LPE 20:4

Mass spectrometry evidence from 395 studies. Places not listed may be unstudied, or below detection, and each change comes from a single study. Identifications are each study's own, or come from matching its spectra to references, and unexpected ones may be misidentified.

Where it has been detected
- blood plasma (Homo sapiens) | 35 studies
- blood serum (Homo sapiens) | 32 studies
- blood serum (Mus musculus) | 32 studies
- liver (Mus musculus) | 21 studies
- feces (Mus musculus) | 21 studies
- blood serum (Rattus norvegicus) | 13 studies
- blood plasma (Mus musculus) | 10 studies
- brain (Mus musculus) | 8 studies
- colon contents (Mus musculus) | 7 studies
- heart (Mus musculus) | 7 studies
- cecal contents (Gallus gallus) | 5 studies
- feces (Homo sapiens) | 5 studies
- cecal contents (Mus musculus) | 5 studies
- blood plasma (Bos taurus) | 4 studies
- saliva (Homo sapiens) | 4 studies
- hippocampus (Mus musculus) | 4 studies
- liver (Rattus norvegicus) | 4 studies
- blood serum (Bos taurus) | 3 studies
- HCT116 cells (Homo sapiens) | 3 studies
- colon (Mus musculus) | 3 studies
- blood serum (Sus scrofa) | 3 studies
- blood plasma (Gallus gallus) | 2 studies
- platelets (Homo sapiens) | 2 studies
- breast milk (Homo sapiens) | 2 studies
- cervicovaginal fluid (Homo sapiens) | 2 studies
- cerebral cortex (Mus musculus) | 2 studies
- bone marrow-derived dendritic cells (Mus musculus) | 2 studies
- gastrocnemius muscle (Mus musculus) | 2 studies
- skeletal muscle (Mus musculus) | 2 studies
- C2C12 cells (Mus musculus) | 2 studies
- kidney (Mus musculus) | 2 studies
- blood serum (Ovis aries) | 2 studies
- blood plasma (Rattus norvegicus) | 2 studies
- feces (Rattus norvegicus) | 2 studies
- biceps femoris muscle (Sus scrofa) | 2 studies
- blood plasma (Sus scrofa) | 2 studies
- coral fragment (Acropora digitifera) | 1 study
- skin (Ahaetulla prasina) | 1 study
- milk (Ailuropoda melanoleuca) | 1 study
- skin (Anas platyrhynchos) | 1 study
- liver (Aquarana catesbeiana) | 1 study
- thallus (Asterella gracilis) | 1 study
- thallus (Athalamia hyalina) | 1 study
- polyp (Aurelia coerulea) | 1 study
- polyp (Aurelia coerulea with Bacillus paramycoides) | 1 study
- coelomic fluid (Azumapecten farreri) | 1 study
- liver (Bos grunniens) | 1 study
- milk (Bos taurus) | 1 study
- MDBK cells (Bos taurus) | 1 study
- feces (Bos taurus) | 1 study
- young adult (Caenorhabditis elegans) | 1 study
- ovary (Canis lupus familiaris) | 1 study
- blood plasma (Canis lupus familiaris) | 1 study
- liver (Canis lupus familiaris) | 1 study
- lung (Canis lupus familiaris) | 1 study
- lung (Canis lupus familiaris with Toxocara canis) | 1 study
- rectal contents (Capra hircus) | 1 study
- blood serum (Capra hircus) | 1 study
- ovary (Capra hircus) | 1 study
- uterus (Capra hircus) | 1 study
- antler tip mesenchyme (Cervus nippon) | 1 study
- intestinal contents (Cyprinus carpio) | 1 study
- kidney marrow (Danio rerio) | 1 study
- epidermis (Epinephelus fuscoguttatus x Epinephelus lanceolatus) | 1 study
- hepatopancreas (Eriocheir sinensis) | 1 study
- blood serum (Felis catus) | 1 study
- blood plasma (Gallus gallus with Mycoplasma synoviae) | 1 study
- cecum (Gallus gallus) | 1 study
- jejunal contents (Gallus gallus) | 1 study
- blood serum (Gallus gallus) | 1 study
- liver (Gallus gallus) | 1 study
- subcutaneous adipose tissue (Gallus gallus domesticus) | 1 study
- blood (Homo sapiens) | 1 study
- nasal cavity (Homo sapiens) | 1 study
- liver (Homo sapiens) | 1 study
- HONE-1 cells (Homo sapiens) | 1 study
- T47D cells (Homo sapiens) | 1 study
- HCCLM3 cells (Homo sapiens) | 1 study
- myometrium (Homo sapiens) | 1 study
- colorectal tumor (Homo sapiens) | 1 study
- bronchoalveolar lavage fluid (Homo sapiens with Mycoplasma pneumoniae) | 1 study
- HEK293T cells (Homo sapiens) | 1 study
- seminal plasma (Homo sapiens) | 1 study
- skeletal muscle (Homo sapiens) | 1 study
- heart left ventricle (Homo sapiens) | 1 study
- breast cancer xenograft (Homo sapiens with Mus musculus) | 1 study
- breast cancer xenograft (Homo sapiens with Mus musculus with Gallus gallus) | 1 study
- DLD-1 cells (Homo sapiens) | 1 study
- HEK293 cells (Homo sapiens) | 1 study
- LIM1215 cells (Homo sapiens) | 1 study
- endometrial cancer cells (Homo sapiens) | 1 study
- diabetic foot ulcer (Homo sapiens with Staphylococcus aureus) | 1 study
- AGS cells (Homo sapiens) | 1 study
- colon (Homo sapiens) | 1 study
- NCI-H460 cells (Homo sapiens) | 1 study
- HEC-1-B cells (Homo sapiens) | 1 study
- cerebrospinal fluid (Homo sapiens) | 1 study
- tear fluid (Homo sapiens) | 1 study
- skin fibroblasts (Homo sapiens) | 1 study
- N/TERT-1 cells (Homo sapiens) | 1 study
- 786-O xenograft tumor (Homo sapiens with Mus musculus) | 1 study
- glioma cells (Homo sapiens) | 1 study
- biliary organoids (Homo sapiens) | 1 study
- podocytes (Homo sapiens) | 1 study
- gastric cancer cell lines (Homo sapiens) | 1 study
- AGS cells (Homo sapiens with Helicobacter pylori) | 1 study
- AGS cells (Homo sapiens with Helicobacter pylori with Latilactobacillus sakei) | 1 study
- corneal epithelial cells (Homo sapiens) | 1 study
- corneal epithelial cells (Homo sapiens with Panax notoginseng) | 1 study
- breast (Homo sapiens) | 1 study
- bronchial epithelial lining fluid (Homo sapiens) | 1 study
- Ramos cells (Homo sapiens) | 1 study
- urine (Homo sapiens) | 1 study
- colorectal cancer organoids (Homo sapiens) | 1 study
- blood plasma (Homo sapiens with Trypanosoma brucei) | 1 study
- gingiva (Homo sapiens) | 1 study
- oropharynx (Homo sapiens) | 1 study
- uterine fluid (Homo sapiens) | 1 study
- meningioma (Homo sapiens) | 1 study
- activated T cells (Homo sapiens) | 1 study
- brain organoids (Homo sapiens) | 1 study
- nasal mucus (Homo sapiens) | 1 study
- H9 embryonic stem cells (Homo sapiens) | 1 study
- colorectum (Homo sapiens) | 1 study
- OVCAR-8 cells (Homo sapiens) | 1 study
- 786-O cells (Homo sapiens) | 1 study
- in vitro-differentiated adipocytes (Homo sapiens) | 1 study
- corpus callosum (Homo sapiens) | 1 study
- PANC-1 cells (Homo sapiens) | 1 study
- SW1990 cells (Homo sapiens) | 1 study
- breast cancer cell lines (Homo sapiens) | 1 study
- synovial fluid (Homo sapiens) | 1 study
- forewing (Lycorma delicatula) | 1 study
- anterior insular cortex (Macaca fascicularis) | 1 study
- parietal cortex (Macaca fascicularis) | 1 study
- primary visual cortex (Macaca fascicularis) | 1 study
- colon (Macaca fascicularis) | 1 study
- thallus (Mannia fragrans) | 1 study
- intestinal contents (Micropterus salmoides) | 1 study
- glioblastoma (Mus musculus) | 1 study
- lung (Mus musculus) | 1 study
- striatum (Mus musculus) | 1 study
- chondrocytes (Mus musculus) | 1 study
- duodenal contents (Mus musculus) | 1 study
- jejunal contents (Mus musculus) | 1 study
- ileal contents (Mus musculus) | 1 study
- EO771 cells (Mus musculus) | 1 study
- cancer-associated adipocytes (Mus musculus) | 1 study
- hematopoietic stem cells (Mus musculus) | 1 study
- testis (Mus musculus) | 1 study
- tumor-associated macrophages (Mus musculus) | 1 study
- oral squamous cell carcinoma (Mus musculus) | 1 study
- femur (Mus musculus) | 1 study
- heart left ventricle (Mus musculus) | 1 study
- group 2 innate lymphoid cells (Mus musculus) | 1 study
- hepatocellular carcinoma (Mus musculus) | 1 study
- jejunum (Mus musculus) | 1 study
- medial prefrontal cortex (Mus musculus) | 1 study
- BV-2 cells (Mus musculus) | 1 study
- intestinal contents (Mus musculus) | 1 study
- frontal lobe (Mus musculus) | 1 study
- skin wound (Mus musculus) | 1 study
- feces (Mus musculus with Limosilactobacillus fermentum) | 1 study
- spleen B cells (Mus musculus) | 1 study
- skin (Mus musculus) | 1 study
- inguinal white adipose tissue (Mus musculus) | 1 study
- tear fluid (Mus musculus) | 1 study
- KPC cells (Mus musculus) | 1 study
- MC3T3-E1 cells (Mus musculus) | 1 study
- intestine (Mus musculus) | 1 study
- milk (Mus musculus) | 1 study
- liver tumor (Mus musculus) | 1 study
- colorectal tumor (Mus musculus) | 1 study
- colon contents (Mus musculus with Toxoplasma gondii) | 1 study
- subcutaneous adipose tissue (Mus musculus) | 1 study
- renal proximal tubule cells (Mus musculus) | 1 study
- colonic contents (Mus musculus) | 1 study
- gut contents (Mus musculus) | 1 study
- NIH-3T3 cells (Mus musculus) | 1 study
- epididymal white adipose tissue (Mus musculus) | 1 study
- visceral white adipose tissue (Mus musculus) | 1 study
- forebrain (Mus musculus with Toxoplasma gondii) | 1 study
- embryonic stem cells (Mus musculus) | 1 study
- brown adipose tissue (Mus musculus) | 1 study
- bone marrow-derived megakaryocytes (Mus musculus) | 1 study
- megakaryocytes (Mus musculus) | 1 study
- macrophages (Mus musculus) | 1 study
- articular cartilage (Mus musculus) | 1 study
- alveolar macrophages (Mus musculus) | 1 study
- bone marrow stromal cells (Mus musculus) | 1 study
- bone marrow monocytes (Mus musculus) | 1 study
- ovary (Mytilus edulis) | 1 study
- testis (Mytilus edulis) | 1 study
- longissimus dorsi muscle (Oryctolagus cuniculus) | 1 study
- abdominal aorta (Oryctolagus cuniculus) | 1 study
- blood plasma (Ovis aries) | 1 study
- colonic contents (Ovis aries) | 1 study
- skeletal muscle satellite cells (Ovis aries) | 1 study
- longissimus dorsi muscle (Ovis aries) | 1 study
- left ventricle (Papio anubis) | 1 study
- esophagus (Rattus norvegicus) | 1 study
- brain (Rattus norvegicus) | 1 study
- kidney (Rattus norvegicus) | 1 study
- myocardium (Rattus norvegicus) | 1 study
- intestinal contents (Rattus norvegicus) | 1 study
- cecal contents (Rattus norvegicus) | 1 study
- CTX TNA2 cells (Rattus norvegicus) | 1 study
- thallus (Reboulia hemisphaerica) | 1 study
- thallus (Riccia canaliculata) | 1 study
- thallus (Riccia cavernosa) | 1 study
- liver (Silurus meridionalis) | 1 study
- feces (Sus scrofa) | 1 study
- backfat (Sus scrofa) | 1 study
- abdominal subcutaneous adipose tissue (Sus scrofa) | 1 study
- perivascular adipose tissue (Sus scrofa) | 1 study
- bone marrow adipose tissue (Sus scrofa) | 1 study
- mesenteric adipose tissue (Sus scrofa) | 1 study
- epicardial adipose tissue (Sus scrofa) | 1 study
- omental adipose tissue (Sus scrofa) | 1 study
- subcutaneous adipose tissue (Sus scrofa) | 1 study
- intermuscular adipose tissue (Sus scrofa) | 1 study
- mammary adipose tissue (Sus scrofa) | 1 study
- pericardial adipose tissue (Sus scrofa) | 1 study
- perirenal adipose tissue (Sus scrofa) | 1 study
- retroperitoneal adipose tissue (Sus scrofa) | 1 study
- spleen-associated adipose tissue (Sus scrofa) | 1 study
- heart (Sus scrofa) | 1 study
- liver (Sus scrofa) | 1 study
- ileum (Sus scrofa) | 1 study
- semen (Tursiops truncatus) | 1 study
- seminal plasma (Tursiops truncatus) | 1 study
- blubber (Tursiops truncatus) | 1 study

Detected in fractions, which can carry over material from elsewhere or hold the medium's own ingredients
- duodenum, mucus (Camelus bactrianus) | 1 study
- jejunum, mucus (Camelus bactrianus) | 1 study
- ileum, mucus (Camelus bactrianus) | 1 study
- Huh7 cells, Golgi apparatus (Homo sapiens) | 1 study
- PANC-1 cells, culture medium (Homo sapiens) | 1 study
- gastric cancer organoids, culture medium (Homo sapiens) | 1 study
- brain, synaptic junctions (Mus musculus) | 1 study
- brain, crude synaptosomal fraction (Rattus norvegicus) | 1 study
- brain, synaptosomes (Rattus norvegicus) | 1 study
- brain, synaptic junctions (Rattus norvegicus) | 1 study

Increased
- high-fat high-fructose diet vs basal diet (10 weeks), in blood plasma of male Sprague-Dawley rats: 2.2-fold (n=6)
- critical vs non-critical COVID-19, in citrate blood plasma from adults: 2.7-fold (n=18)
- control purified diet vs chow, at baseline (0 h), in blood serum of mice: 1.6-fold (n=5)
- doxorubicin-induced heart failure vs healthy control, in blood serum of Sprague Dawley rats: 3.5-fold (n=8)
- heifers vs growing heifers, both under normal conditions, in blood serum of Holstein dairy cattle: 1.9-fold (n=6)
- Peptostreptococcus stomatis vs no bacterial intervention, in colorectal tumours of AOM/DSS-treated female C57BL/6J mice: 2.3-fold (n=3)
- Faecalibacterium prausnitzii plus Peptostreptococcus stomatis vs no bacterial intervention, in colorectal tumours of AOM/DSS-treated female C57BL/6J mice: 1.9-fold (n=3)
- 30% alcohol (8 weeks) vs no alcohol, in duodenal contents of male C57BL/6 mice: 3.1-fold (n=6)
- control purified diet vs chow, in feces of mice: 7-fold (n=5)
- podophyllotoxin vs control, in colonic feces of Sprague-Dawley rats: 3.9-fold (n=7)
- antibiotic treatment vs none, both PRV-infected (2 dpi), in feces of mice: 3.9-fold (n=4)
- high-fat diet vs control diet, in feces of mice: 2.8-fold (n=3)
- two-hit HFpEF (high-fat diet + L-NAME) vs control, in heart tissue of mice: 1.5-fold (n=3)
- high vs low milk yield in long-lived cows, in milk of long-lived dairy cows: 2-fold (n=8)
- high-fat diet vs standard diet, NQO1 transgenic, in visceral white adipose tissue of adult male C57BL/6J mice: 1.8-fold (n=5)

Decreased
- Pangxiejiao extract 1 g/kg/d vs none, both on high-fat high-fructose diet, in blood plasma of male Sprague-Dawley rats: 1.5-fold (n=6)
- community-acquired pneumonia vs non-pneumonia controls, in blood plasma of hospitalized adult patients: 2.5-fold (n=97)
- co-housed with pet store mice (4 weeks) vs specific pathogen-free, BALB/c, in blood serum of BALB/c mice: 1.6-fold (n=6)
- high-dose shengxian decoction vs untreated, both with doxorubicin-induced heart failure, in blood serum of Sprague Dawley rats: 2.2-fold (n=8)
- influenza A virus infection (MOI 1, 12 h) vs mock, in human Calu-3 lung adenocarcinoma cells: 1.6-fold (n=4)
- broth after Fusobacterium mortiferum growth vs uninoculated broth, in brain heart infusion broth culture medium of Fusobacterium mortiferum ATCC 25557: 9.6-fold (n=4)
- methionine-choline deficient diet vs control diet, in liver of mice: 2.5-fold (n=6)
- 7 days after transplantation vs before transplantation, control-diet grafts, in liver grafts of male Lewis rats used in orthotopic liver transplantation: 1.9-fold (n=6)
- JTC801 (3.5 µM, 12 h) vs untreated, in human SW1990 pancreatic cancer cells: 1.6-fold (n=6)

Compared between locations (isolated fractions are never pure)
- anterior insular cortex vs parietal cortex, in cerebral cortex of adult crab-eating macaques: 1.6-fold higher (n=5)